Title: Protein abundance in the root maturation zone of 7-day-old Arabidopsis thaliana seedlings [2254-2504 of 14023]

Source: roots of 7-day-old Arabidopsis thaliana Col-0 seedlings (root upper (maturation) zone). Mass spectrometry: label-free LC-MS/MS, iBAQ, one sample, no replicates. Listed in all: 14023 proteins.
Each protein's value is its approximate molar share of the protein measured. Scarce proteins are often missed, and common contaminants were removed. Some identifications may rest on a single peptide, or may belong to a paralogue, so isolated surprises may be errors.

gene	protein	share (ppm)
TRN1	Transportin-1	58
UGT79B3	UDP-glycosyltransferase 79B3	58
RPN5A	26S proteasome non-ATPase regulatory subunit 12 homolog A	58
emb2742		58
At2g16760	Calcium-dependent phosphotriesterase superfamily protein	58
PLC2	Phosphoinositide phospholipase C 2	58
LSM7	Sm-like protein LSM7	58
At1g28350	Tyrosine--tRNA ligase 2, cytoplasmic	58
RGTA1	Geranylgeranyl transferase type-2 subunit alpha 1	58
UBC14	Ubiquitin-conjugating enzyme E2 14	58
BGAL5	Beta-galactosidase 5	58
At1g12230	transaldolase	58
At1g51060	Probable histone H2A.1	58
At4g39150	AT4g39150/T22F8_50	58
ABCI6	ABC transporter I family member 6, chloroplastic	58
KPNB1	Importin subunit beta-1	58
AT4G14420		57
COX1	Cytochrome c oxidase subunit 1	57
CYP71	Peptidyl-prolyl cis-trans isomerase CYP71	57
At1g22510	E3 ubiquitin-protein ligase RNF170	57
At3g21400	Dynein beta chain, ciliary protein	57
At2g18770	Signal recognition particle receptor subunit beta	57
At4g26870	Aspartate--tRNA ligase 1, cytoplasmic	57
URH1	Uridine nucleosidase 1	57
SAC7	Phosphoinositide phosphatase SAC7	57
RFS2	Probable galactinol--sucrose galactosyltransferase 2	57
MSBP2	Membrane steroid-binding protein 2	57
At3g17160	At3g17160	57
ILA	Protein ILITYHIA	57
At1g74460	GDSL esterase/lipase At1g74460	57
At3g26770	Alcohol dehydrogenase-like protein	57
At3g59480	Probable fructokinase-4	57
KLCR1	Protein KINESIN LIGHT CHAIN-RELATED 1	57
At4g37210	Tetratricopeptide SHNi-TPR domain-containing protein	57
BGAL8	Beta-galactosidase 8	57
HISN2	Histidine biosynthesis bifunctional protein hisIE, chloroplastic	57
PCNA2	Proliferating cell nuclear antigen 2	57
AT5G47950		57
HSP70-16	Heat shock 70 kDa protein 16	57
At2g16460	Uncharacterized protein	57
EFTS	Elongation factor Ts, mitochondrial	57
SUC1	Sucrose transport protein SUC1	57
ASN2	Asparagine synthetase [glutamine-hydrolyzing] 2	57
IPI:F1		57
AT1G70880		57
CYFBP	Fructose-1,6-bisphosphatase, cytosolic	56
At3g14920	Peptide N-acetyl-beta-D-glucosaminyl asparaginase amidase A N-terminal domain-containing protein	56
CYSTM9	Protein CYSTEINE-RICH TRANSMEMBRANE MODULE 9	56
YAO	U3 snoRNP-associated protein-like YAO	56
CSLE1	Cellulose synthase-like protein E1	56
At5g53620	DUF7725 domain-containing protein	56
sks15		56
At1g21080	At1g21080/T22I11_9	56
AIR3	Subtilisin-like protease SBT5.3	56
AKR4C10	Aldo-keto reductase family 4 member C10	56
YIP4B	Protein YIP4b	56
IPP2	Isopentenyl-diphosphate Delta-isomerase II, chloroplastic	56
CP29A	29 kDa ribonucleoprotein, chloroplastic	56
GSTZ1	Glutathione S-transferase Z1	56
At5g23250	Succinate--CoA ligase [ADP-forming] subunit alpha-2, mitochondrial	56
CPN60B2	Chaperonin 60 subunit beta 2, chloroplastic	56
AL4	PHD finger protein ALFIN-LIKE 4	56
THY-1	Bifunctional dihydrofolate reductase-thymidylate synthase 1	56
AT4G38810		56
MSSP1	Monosaccharide-sensing protein 1	55
UPF1	Regulator of nonsense transcripts 1 homolog	55
DEGP9	Protease Do-like 9	55
At1g30820	CTP synthase	55
FTSH11	ATP-dependent zinc metalloprotease FTSH 11, chloroplastic/mitochondrial	55
At1g22280	Probable protein phosphatase 2C 9	55
BETAA-AD	Beta-adaptin-like protein A	55
P4H10	Probable prolyl 4-hydroxylase 10	55
At1g69250	Uncharacterized protein	55
At1g67350	At1g67350	55
SEC8	Exocyst complex component SEC8	55
At3g60340	Palmitoyl-protein thioesterase 1	55
FMOGS-OX4	Flavin-containing monooxygenase FMO GS-OX4	55
EXLA1	Expansin-like A1	55
BXL1	Beta-D-xylosidase 1	55
AT4G22720		55
EREL1	PX domain-containing protein EREL1	55
GRF8	14-3-3-like protein G-BOX factor 14 kappa	55
At1g07830	Large ribosomal subunit protein uL29m	55
At4g17280	Cytochrome b561 and DOMON domain-containing protein At4g17280	55
SYP122	Syntaxin-122	55
At1g72960	Protein ROOT HAIR DEFECTIVE 3 homolog 1	55
APY6	Probable apyrase 6	55
At4g17085	Membrane lipoprotein	55
At3g62310	Probable pre-mRNA-splicing factor ATP-dependent RNA helicase DEAH2	55
At2g41380	(thale cress) hypothetical protein	55
EXPA18	Expansin-A18	55
AHL6	AT-hook motif nuclear-localized protein 6	54
TGG5	Myrosinase 5	54
At3g62810	(thale cress) hypothetical protein	54
ALA5	Probable phospholipid-transporting ATPase 5	54
UBP1B	Oligouridylate-binding protein 1B	54
At5g55530	(thale cress) hypothetical protein	54
At2g25355	Ribosomal RNA-processing protein 40	54
ABA2	Xanthoxin dehydrogenase	54
OS9	Protein OS-9 homolog	54
UGLYAH	(S)-ureidoglycine aminohydrolase	54
MEB1	Membrane protein of ER body 1	54
At5g24840	tRNA (guanine-N(7)-)-methyltransferase	54
ETFA	Electron transfer flavoprotein subunit alpha, mitochondrial	54
MEE23	Monolignol oxidoreductase AtBBE-like 15	54
GPX8	Probable glutathione peroxidase 8	54
FER4	Ferritin-4, chloroplastic	54
AT5G08580		54
HPCA1	Leucine-rich repeat receptor protein kinase HPCA1	54
At4g31460	Large ribosomal subunit protein bL28m	54
UGT71C1	Flavonol 3-O-glucosyltransferase UGT71C1	54
PMEI9	Pectinesterase inhibitor 9	53
PER55	Peroxidase 55	53
LCB1	Long chain base biosynthesis protein 1	53
MES2	Methylesterase 2	53
DIR21	Dirigent protein 21	53
CLPP2	ATP-dependent Clp protease proteolytic subunit 2, mitochondrial	53
PRA1B2	PRA1 family protein B2	53
IQD2	Protein IQ-DOMAIN 2	53
UGT78D1	Flavonol-3-O-rhamnosyltransferase	53
At1g11930	Pyridoxal phosphate homeostasis protein	53
CDI	Protein CDI	53
PAS2	Very-long-chain (3R)-3-hydroxyacyl-CoA dehydratase PASTICCINO 2	53
SKIP	SNW/SKI-interacting protein	53
SYP132	Syntaxin-132	53
UPP	Uracil phosphoribosyltransferase, chloroplastic	53
At1g06640	1-aminocyclopropane-1-carboxylate oxidase homolog 2	53
GRXS15	Monothiol glutaredoxin-S15, mitochondrial	53
GSTU7	Glutathione S-transferase U7	53
MES3	Methylesterase 3	53
TRM112A	Multifunctional methyltransferase subunit TRM112 homolog A	53
At1g21770	Acyl-CoA N-acyltransferases (NAT) superfamily protein	53
RANBP1C	Ran-binding protein 1 homolog c	53
At4g24780	Probable pectate lyase 18	53
PAE3	Pectin acetylesterase 3	53
At2g40600	Appr-1-p processing enzyme family protein	53
AT3G50590		53
At1g43690	Uncharacterized protein At1g43690	53
PP2AB1	Serine/threonine protein phosphatase 2A 55 kDa regulatory subunit B alpha isoform	53
At5g05210	AT5g05210/K2A11_8	53
At5g16040	At5g16040	53
RPL13AD	Large ribosomal subunit protein uL13w	52
At4g08520	Coatomer subunit zeta-3	52
AGD2	Probable aldo-keto reductase 2	52
At5g06360	Ribosome biogenesis protein NSA2 homolog	52
KEA2	K(+) efflux antiporter 2, chloroplastic	52
AHA11	ATPase 11, plasma membrane-type	52
PPA5	Soluble inorganic pyrophosphatase 5	52
At1g19450	Sugar transporter ERD6-like 4	52
EIF4E1	Eukaryotic translation initiation factor 4E-1	52
CML42	Calcium-binding protein CML42	52
NAA10	N-terminal acetyltransferase A complex catalytic subunit NAA10	52
SDR3b	Short-chain dehydrogenase reductase 3b	52
APA3	Aspartic proteinase A3	52
At3g07640	(thale cress) hypothetical protein	52
MCM5	DNA replication licensing factor MCM5	52
PER15	Peroxidase 15	52
TOL1	TOM1-like protein 1	52
At1g08370	mRNA-decapping enzyme-like protein	52
At4g31790	Probable diphthine methyl ester synthase	52
SMB		52
At3g18410	NADH dehydrogenase [ubiquinone] 1 beta subcomplex subunit 10-B	52
VTE3	2-methyl-6-phytyl-1,4-hydroquinone methyltransferase, chloroplastic	52
AXS1	UDP-D-apiose/UDP-D-xylose synthase 1	52
I-2	Protein phosphatase inhibitor 2	51
At1g53645	Uncharacterized protein At1g53645	51
AT5G17070		51
At1g21680	DPP6 N-terminal domain-like protein	51
At2g01190	AT2G01190 protein	51
At1g20880	RNA-binding (RRM/RBD/RNP motifs) family protein	51
BON2	Protein BONZAI 2	51
CPK5	Calcium-dependent protein kinase 5	51
RABA4A	Ras-related protein RABA4a	51
At1g77670	At1g77670	51
PANK2	Pantothenate kinase 2	51
At1g72020	TonB-dependent heme receptor A	51
At5g57460	AT5G57460 protein	51
MRF1	MA3 DOMAIN-CONTAINING TRANSLATION REGULATORY FACTOR 1	51
TUBB8	Tubulin beta-8 chain	51
At5g03345	Membrane magnesium transporter	51
EIF(ISO)4E	Eukaryotic translation initiation factor isoform 4E	51
MAP70.1	Microtubule-associated protein 70-1	51
At3g18240	Small ribosomal subunit protein mS35 mitochondrial conserved domain-containing protein	51
At5g38900	DSBA-like thioredoxin domain-containing protein	51
WDR12	Ribosome biogenesis protein WDR12 homolog	51
SCPL11	Serine carboxypeptidase-like 11	51
At1g52780	RING-type E3 ubiquitin transferase	51
At5g44550	CASP-like protein 1B1	51
HCF136	Photosystem II stability/assembly factor HCF136, chloroplastic	51
APK1	Adenylyl-sulfate kinase 1, chloroplastic	51
LRX2	Leucine-rich repeat extensin-like protein 2	51
HIPP26	Heavy metal-associated isoprenylated plant protein 26	51
At1g44820	At1g44820	51
At3g45310	Thiol protease aleurain-like	51
NTR1	Thioredoxin reductase 1, mitochondrial	51
PILS5	Protein PIN-LIKES 5	51
TIM8	Mitochondrial import inner membrane translocase subunit TIM8	51
IPMS1	2-isopropylmalate synthase 1, chloroplastic	51
UBC27	Ubiquitin-conjugating enzyme E2 27	51
FTSZ2-2	Cell division protein FtsZ homolog 2-2, chloroplastic	51
At1g31850	Probable methyltransferase PMT20	50
At4g01897	At4g01897	50
TRO	Protein TRAUCO	50
CBP20	Nuclear cap-binding protein subunit 2	50
At5g09620	Octicosapeptide/Phox/Bem1p family protein	50
JAL8	Jacalin-related lectin 8	50
AT3G05000		50
SRC2	Protein SRC2 homolog	50
At2g26730	Probable inactive receptor kinase At2g26730	50
HSP70-15	Heat shock 70 kDa protein 15	50
IMPA3	Importin subunit alpha-3	50
AED3	Aspartyl protease AED3	50
BDX	Protein BIIDXI	50
PEX22	Peroxisome biogenesis protein 22	50
PP2AA1	Serine/threonine-protein phosphatase 2A 65 kDa regulatory subunit A alpha isoform	50
RH21	DEAD-box ATP-dependent RNA helicase 21	50
HOL3	Probable thiol methyltransferase 2	50
AT3G24200		50
B''GAMMA	Probable serine/threonine protein phosphatase 2A regulatory subunit B''gamma	50
At4g25730	Putative rRNA methyltransferase	50
At5g23400	(thale cress) hypothetical protein	50
CSI1	Protein CELLULOSE SYNTHASE INTERACTIVE 1	50
At3g61260	Uncharacterized protein At3g61260	50
AIG2LB	AIG2-like protein B	50
AGP30	Non-classical arabinogalactan protein 30	50
RPP1A	Large ribosomal subunit protein P1w	50
AT5G05520		50
KIN14M	Kinesin-like protein KIN-14M	50
SNF4	Sucrose nonfermenting 4-like protein	50
IMPA6	Importin subunit alpha-6	50
At1g70650	Uncharacterized protein	50
NUDT7	Nudix hydrolase 7	50
At1g04850	UBA domain-containing protein	49
At1g33490	E3 ubiquitin-protein ligase	49
PUMY	Pseudouridine-5'-phosphate glycosidase	49
ASA1	Anthranilate synthase alpha subunit 1, chloroplastic	49
PRA1F4	PRA1 family protein F4	49
WDR55	WD repeat-containing protein 55	49
At3g60440	Phosphoglycerate mutase family protein	49
ECA4	Calcium-transporting ATPase 4, endoplasmic reticulum-type	49
At1g66430	Probable fructokinase-6, chloroplastic	49
SPS1	Sucrose-phosphate synthase 1	49
At1g77550	At1g77550	49
UGT74C1	UDP-glycosyltransferase 74C1	49
At4g12590	ER membrane protein complex subunit 3	49
PER4	Peroxidase 4	49
RH5	DEAD-box ATP-dependent RNA helicase 5	49
AGO4	Protein argonaute 4	49
ECA2	Calcium-transporting ATPase 2, endoplasmic reticulum-type	49
GAMMACAL2	Gamma carbonic anhydrase-like 2, mitochondrial	49
At2g04650	Uncharacterized protein	49